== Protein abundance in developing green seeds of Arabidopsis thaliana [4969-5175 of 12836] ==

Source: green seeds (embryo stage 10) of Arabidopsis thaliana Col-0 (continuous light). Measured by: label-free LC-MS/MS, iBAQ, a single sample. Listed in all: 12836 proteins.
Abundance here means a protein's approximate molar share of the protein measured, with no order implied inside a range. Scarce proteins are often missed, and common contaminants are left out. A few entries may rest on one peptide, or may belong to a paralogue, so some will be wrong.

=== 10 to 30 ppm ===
Symbol,Protein name
ABCG12,ABC transporter G family member 12
AEE9,Probable acyl-activating enzyme 9
AIG2C,Protein AIG2 C
ALIS3,ALA-interacting subunit 3
APRF1,Protein ANTHESIS POMOTING FACTOR 1
APUM2,Pumilio homolog 2
ARC5,Dynamin-like protein ARC5
ASA1,"Anthranilate synthase alpha subunit 1, chloroplastic"
At1g04420,Aldo/keto reducatase family protein
AT1G05280,
At1g05320,Uncharacterized protein At1g05320
At1g11480,Eukaryotic translation initiation factor-like protein
At1g15730,At1g15730/F7H2_7
AT1G16850,
At1g25420,Uncharacterized protein At1g25420
At1g29030,Apoptosis inhibitory protein 5 (API5)
At1g52320,Kinesin-like protein
At1g67410,Exostosin family protein
At1g71070,At1g71070/F23N20_6
At1g75140,Uncharacterized membrane protein At1g75140
At1g80530,Major facilitator superfamily protein
At2g01340,Uncharacterized protein At2g01340
At2g02780,Probable LRR receptor-like serine/threonine-protein kinase At2g02780
At2g04650,Uncharacterized protein
At2g12400,Uncharacterized protein At2g12400
At2g16630,Uncharacterized protein At2g16630
At2g19320,At2g19320
At2g22270,Hematological/neurological-like protein
At2g25800,(thale cress) hypothetical protein
At2g26680,Expressed protein
At2g32850,non-specific serine/threonine protein kinase
At2g33585,Subtilisin-like protease
At2g35790,(thale cress) hypothetical protein
At2g41600,Mitochondrial glycoprotein family protein
At2g43630,Nucleusenvelope protein
At3g01560,"Proline-rich receptor-like kinase, putative (DUF1421)"
At3g03305,Putative metallophosphoesterase At3g03305
At3g05070,At3g05070
At3g09100,mRNA guanylyltransferase
At3g09480,Histone H2B.5
AT3G11450,
At3g15680,At3g15680
At3g17365,S-adenosyl-L-methionine-dependent methyltransferases superfamily protein
At3g17640,Leucine-rich repeat-containing N-terminal plant-type domain-containing protein
At3g26460,Major latex protein-like
At3g26770,Alcohol dehydrogenase-like protein
At3g29170,(thale cress) hypothetical protein
At3g29185,Uncharacterized protein At3g29185
At3g50790,Putative LEA protein
At3g51730,Pulmonary surfactant-associated protein B
At3g53470,"2,3-bisphosphoglycerate-independent phosphoglycerate mutase"
At3g53650,Histone H2B.8
At3g59390,SREBP regulating gene protein
At3g61180,RING-type E3 ubiquitin transferase
At3g62010,Metal ion-binding protein
At4g00560,NAD(P)-binding Rossmann-fold superfamily protein
At4g03120,U1 small nuclear ribonucleoprotein C
At4g10360,AT4G10360 protein
At4g12900,Gamma interferon responsive lysosomal thiol (GILT) reductase family protein
At4g13730,Ypt/Rab-GAP domain of gyp1p superfamily protein
At4g22290,(thale cress) hypothetical protein
At4g24290,MACPF domain-containing protein At4g24290
At4g27270,Probable NAD(P)H dehydrogenase (quinone) FQR1-like 1
At4g28740,LOW PSII ACCUMULATION-like protein
At4g31140,"Glucan endo-1,3-beta-glucosidase 5"
At4g33640,Costars family protein At4g33640
At4g37190,Protein misato homolog 1
At4g38225,Glycerol kinase
At5g02890,HXXXD-type acyl-transferase family protein
At5g04600,(thale cress) hypothetical protein
At5g07475,At5g07475
At5g07960,Protein Asterix
At5g17010,D-xylose-proton symporter-like 2
At5g17390,(thale cress) hypothetical protein
At5g17670,GPI inositol-deacylase
At5g18500,Probable receptor-like protein kinase At5g18500
At5g36100,Transmembrane protein
At5g38930,Germin-like protein subfamily 1 member 10
At5g44730,(thale cress) hypothetical protein
AT5G47420,
At5g49945,Uncharacterized protein At5g49945
At5g50100,"Uncharacterized protein At5g50100, chloroplastic"
At5g50380,Exocyst subunit Exo70 family protein
At5g53330,(thale cress) hypothetical protein
At5g55620,(thale cress) hypothetical protein
At5g58480,"Glucan endo-1,3-beta-glucosidase 9"
At5g63440,UPF0235 protein At5g63440
At5g66590,(thale cress) hypothetical protein
ATILP1,
B''ALPHA,Serine/threonine protein phosphatase 2A regulatory subunit B''alpha
BGLU10,Beta-glucosidase 10
BRCC36A,
BSK7,Serine/threonine-protein kinase BSK7
CALS12,Callose synthase 12
CBSCBSPB4,
CCR4-2,Carbon catabolite repressor protein 4 homolog 2
CHLG,"Chlorophyll synthase, chloroplastic"
CHMP1B,ESCRT-related protein CHMP1B
CLPR2,"ATP-dependent Clp protease proteolytic subunit-related protein 2, chloroplastic"
CNX3,"Cyclic pyranopterin monophosphate synthase, mitochondrial"
COG6,Conserved oligomeric Golgi complex subunit 6
CSLE1,Cellulose synthase-like protein E1
CSN8,COP9 signalosome complex subunit 8
CTPA2,"Carboxyl-terminal-processing peptidase 2, chloroplastic"
CXE8,Probable carboxylesterase 8
CYP65,Peptidyl-prolyl cis-trans isomerase CYP65
CYP71B6,Cytochrome P450 71B6
CYP72A11,Cytochrome P450 72A11
CYP72A7,
CYP76C1,Cytochrome P450 76C1
DER2.1,Derlin-2.1
DGAT1,Diacylglycerol O-acyltransferase 1
DTX13,Protein DETOXIFICATION 13
DTX25,Protein DETOXIFICATION 25
ELD1,Glycosyltransferase-like KOBITO 1
EMB2247,"Valine--tRNA ligase, chloroplastic/mitochondrial 2"
EML1,Protein EMSY-LIKE 1
ENT1,Equilibrative nucleotide transporter 1
ESP1,
ESV1,"Protein EARLY STARVATION 1, chloroplastic"
EXPA6,Expansin-A6
FAR4,Probable fatty acyl-CoA reductase 4
FLN1,"Fructokinase-like 1, chloroplastic"
FPS2,Farnesyl pyrophosphate synthase 2
FUT13,"Alpha-(1,4)-fucosyltransferase"
FYPP1,Phytochrome-associated serine/threonine-protein phosphatase 1
GFA2,"Chaperone protein dnaJ GFA2, mitochondrial"
GRIP,Protein GRIP
GSNAP,Gamma-soluble NSF attachment protein
GSTT3,Glutathione S-transferase T3
GSTU13,Glutathione S-transferase U13
GULLO5,L-gulonolactone oxidase 5
HAG3,Elongator complex protein 3
HOL1,Thiocyanate methyltransferase 1
HVA22I,HVA22-like protein i
IDH6,"Isocitrate dehydrogenase [NAD] catalytic subunit 6, mitochondrial"
IMP1B,Mitochondrial ATP-independent inner membrane protease subunit 2
IP5P15,Type II inositol polyphosphate 5-phosphatase 15
IPT6,"Adenylate isopentenyltransferase 6, chloroplastic"
KCS19,3-ketoacyl-CoA synthase 19
KEG,E3 ubiquitin-protein ligase KEG
LCMT1,Leucine carboxyl methyltransferase 1 homolog
LIL3.1,"Light-harvesting complex-like protein 3 isotype 1, chloroplastic"
LIP2,"Octanoyltransferase LIP2, mitochondrial"
LOG2,Probable E3 ubiquitin-protein ligase LOG2
LPP3,"Putative lipid phosphate phosphatase 3, chloroplastic"
LSM3A,Sm-like protein LSM3A
LTP6,Non-specific lipid-transfer protein 6
MFL1,"Protein MITOFERRINLIKE 1, chloroplastic"
MIP2,MAG2-interacting protein 2
MKK4,Mitogen-activated protein kinase kinase 4
MSL1,"Mechanosensitive ion channel protein 1, mitochondrial"
NET2D,Protein NETWORKED 2D
NUDT15,"Nudix hydrolase 15, mitochondrial"
OFUT1,O-fucosyltransferase 1
OFUT29,O-fucosyltransferase 29
PAE9,Pectin acetylesterase 9
PAP8,"Probable plastid-lipid-associated protein 8, chloroplastic"
PAT1H1,Protein PAT1 homolog 1
PBC2,Proteasome subunit beta type-3-B
PDIL1-5,Protein disulfide isomerase-like 1-5
PDP3,PWWP domain-containing protein 3
PELPK2,Protein PELPK2
PER13,Peroxidase 13
PER52,Peroxidase 52
PEX19-1,Peroxisome biogenesis protein 19-1
PFD5,Prefoldin subunit 5
PFK6,ATP-dependent 6-phosphofructokinase 6
PGL4,Probable 6-phosphogluconolactonase 4
PHT2-1,"Inorganic phosphate transporter 2-1, chloroplastic"
PIMT2,Protein-L-isoaspartate O-methyltransferase 2
PIRL4,Plant intracellular Ras-group-related LRR protein 4
PLMT,Phosphatidyl-N-methylethanolamine N-methyltransferase
POSF21,Probable transcription factor PosF21
PRS2,"Ribose-phosphate pyrophosphokinase 2, chloroplastic"
PTAC10,Protein PLASTID TRANSCRIPTIONALLY ACTIVE 10
QSOX1,Sulfhydryl oxidase 1
RABA1D,Ras-related protein RABA1d
RABA5C,Ras-related protein RABA5c
RBG4,"Glycine-rich RNA-binding protein 4, mitochondrial"
RFC3,Replication factor C subunit 3
RFC4,Replication factor C subunit 4
RFC5,Replication factor C subunit 5
RH30,DEAD-box ATP-dependent RNA helicase 30
rpl22,Large ribosomal subunit protein uL22c
RPS2D,Small ribosomal subunit protein uS5w
RRP6L2,Protein RRP6-like 2
SBT2.2,Subtilisin-like protease SBT2.2
SGPP,Haloacid dehalogenase-like hydrolase domain-containing protein Sgpp
SH3P1,SH3 domain-containing protein 1
SMD1A,Small nuclear ribonucleoprotein SmD1a
SNL2,Paired amphipathic helix protein Sin3-like 2
STE1,Delta(7)-sterol-C5(6)-desaturase 1
STL1,Probable glycosyltransferase STELLO1
SULTR3;1,Sulfate transporter 3.1
SYD,Chromatin structure-remodeling complex protein SYD
TGD4,"Protein TRIGALACTOSYLDIACYLGLYCEROL 4, chloroplastic"
TIM10,Mitochondrial import inner membrane translocase subunit TIM10
TOR1,Microtubule-associated protein TORTIFOLIA1
UBC5,Ubiquitin-conjugating enzyme E2 5
UBP10,Ubiquitin carboxyl-terminal hydrolase 10
UMK1,Probable UMP-CMP kinase 1
UPF2,Regulator of nonsense transcripts UPF2
VPS2.1,Vacuolar protein sorting-associated protein 2 homolog 1
VPS33,Vacuolar protein-sorting-associated protein 33 homolog
VSR3,Vacuolar-sorting receptor 3
Y3IP1,"Ycf3-interacting protein 1, chloroplastic"